Metabolites in leaves of field-grown rice 15 days after flowering at ambient temperature (negative-ion LC-MS)

Rice plants grown in the field under ambient temperature were sampled 15 days after flowering, during grain filling. Leaves were separated, frozen in liquid nitrogen, ground and extracted in aqueous methanol. Extracts were profiled by untargeted reversed-phase LC-MS in negative ion mode, and compounds were named by matching to spectral databases.

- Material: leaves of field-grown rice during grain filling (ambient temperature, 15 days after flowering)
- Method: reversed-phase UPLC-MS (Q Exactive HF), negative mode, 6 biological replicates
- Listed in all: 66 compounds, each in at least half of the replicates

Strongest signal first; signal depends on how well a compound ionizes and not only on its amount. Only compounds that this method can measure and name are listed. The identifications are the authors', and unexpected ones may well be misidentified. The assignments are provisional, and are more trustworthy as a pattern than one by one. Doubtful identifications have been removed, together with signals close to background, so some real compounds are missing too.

1. Citric acid
2. Malic acid
3. 9,10-DiHOME
4. Trehalose
5. LPG 16:0
6. Isoschaftoside
7. Pantothenic acid
8. Salicylic acid
9. Fructose
10. SQMG 16:0
11. Succinic acid
12. Gluconic acid
13. Fumaric acid
14. 4-Hydroxycinnamic acid
15. Aspartic acid
16. Threonic acid
17. 2-Hydroxyglutaric acid
18. cis-Aconitic acid
19. Galactose
20. 9,10-EpOME
21. Glyceric acid
22. 2-Oxoglutaric acid
23. 2-Oxobutanoic acid
24. 9,12,13-Trihydroxy-15-octadecenoic acid
25. LPG 18:1
26. Fructose 6-phosphate
27. Uridine
28. Isoorientin
29. LPI 18:3
30. LPI 16:0
31. Vanillic acid
32. Syringic acid
33. 16-Hydroxyhexadecanoic acid
34. Ketoleucine
35. Guanosine
36. Nicotinic acid
37. trans-Aconitic acid
38. 12,13-DiHOME
39. Serine
40. 12-OPDA
41. Isovitexin
42. Glucose 6-phosphate
43. 13-HOTrE
44. Tyrosine
45. Raffinose
46. LPE 18:3
47. Threonine
48. Histidine
49. FMN
50. Quinic acid
51. Pheophorbide A
52. Jasmonic acid
53. PI 18:3_18:3
54. Glycerol 3-phosphate
55. Jasmonoylisoleucine
56. LPG 16:1
57. 2'-Deoxymugineic acid
58. LPE 18:0
59. 13-HODE
60. Allantoin
61. PG 18:3_18:3
62. Feruloylputrescine
63. 12-Hydroxyjasmonic acid
64. Glycerophosphoethanolamine
65. Sedoheptulose 7-phosphate
66. Inosine

Citric and malic acids lead the list, followed by the linoleate-derived diol 9,10-DiHOME and trehalose. Lyso forms of chloroplast membrane lipids, such as the sulfolipid SQMG 16:0 and LPG 16:0, are prominent, as is the flavone C-glycoside isoschaftoside; the related isoorientin and isovitexin, also typical of rice leaves, are present at lower levels. The grass phytosiderophore 2'-deoxymugineic acid is also detected.